## PC 18:2_20:4

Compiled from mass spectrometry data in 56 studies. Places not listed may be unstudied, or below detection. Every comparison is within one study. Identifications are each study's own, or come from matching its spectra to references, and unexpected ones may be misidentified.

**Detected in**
- blood plasma (Homo sapiens)	7 studies
- liver (Mus musculus)	7 studies
- blood serum (Homo sapiens)	5 studies
- blood serum (Mus musculus)	5 studies
- heart (Mus musculus)	4 studies
- skin (Mus musculus)	2 studies
- skin (Anas platyrhynchos)	1 study
- liver (Canis lupus familiaris)	1 study
- uterus (Capra hircus)	1 study
- blood serum (Gallus gallus)	1 study
- blood (Homo sapiens)	1 study
- colorectal tumor (Homo sapiens)	1 study
- bronchial epithelial lining fluid (Homo sapiens)	1 study
- feces (Homo sapiens)	1 study
- gingiva (Homo sapiens)	1 study
- PANC-1 cells (Homo sapiens)	1 study
- breast cancer cell lines (Homo sapiens)	1 study
- brain (Mus musculus)	1 study
- hematopoietic stem cells (Mus musculus)	1 study
- skin wound (Mus musculus)	1 study
- spleen B cells (Mus musculus)	1 study
- tear fluid (Mus musculus)	1 study
- milk (Mus musculus)	1 study
- colorectal tumor (Mus musculus)	1 study
- subcutaneous adipose tissue (Mus musculus)	1 study
- blood plasma (Mus musculus)	1 study
- lens (Mus musculus)	1 study
- epididymal white adipose tissue (Mus musculus)	1 study
- skeletal muscle (Mus musculus)	1 study
- visceral white adipose tissue (Mus musculus)	1 study
- kidney (Mus musculus)	1 study
- retina (Mus musculus)	1 study
- left ventricle (Papio anubis)	1 study
- cecal content (Rattus norvegicus)	1 study
- blood serum (Rattus norvegicus)	1 study
- cardiomyocytes (Rattus norvegicus)	1 study
- backfat (Sus scrofa)	1 study
- heart (Sus scrofa)	1 study

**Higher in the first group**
- transplant recipients without GvHD (day 90) vs healthy sibling donors — EDTA blood plasma of adults — 1.5x (n=31)
- transplant recipients at acute GvHD onset vs healthy sibling donors — EDTA blood plasma of adults — 1.7x (n=12)
- postnatal day 3 vs embryonic day 18 — lenses of wild-type C57BL/6J mice — 2.2x (n=4)
- beinaglutide vs vehicle (7 weeks), both on a high-fat diet — abdominal subcutaneous adipose tissue of C57BL/6J mice — 1.9x (n=6)
- Acaca deficiency vs control, day 8 after LCMV infection — donor T follicular helper cells sorted from spleens of mouse recipients 8 days after LCMV infection — 1.6x (n=4)

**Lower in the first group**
- transplant recipients at acute GVHD onset vs healthy sibling donors — human EDTA blood plasma from adults in HLA-identical sibling stem cell transplant pairs — 2x (n=26)
- FH-deficient RCC vs no-tumor controls — human blood plasma — 1.9x (n=10)
- hepatocyte PGC-1α4 overexpression vs Alb-Cre control, females on MASLD diet — liver of female mice fed a high-fat, high-fructose, cholesterol-rich diet — 2.3x (n=10)
- hepatocyte PGC-1α4 overexpression vs Alb-Cre control, males on MASLD diet — liver of male mice fed a high-fat, high-fructose, cholesterol-rich diet — 2.1x (n=11)
- methionine-choline deficient diet vs control diet — liver of mice — 9.8x (n=6)
- oxygen-induced retinopathy vs normal development, postnatal day 12 — retinas of C57BL/6J mouse pups — 1.6x (n=6)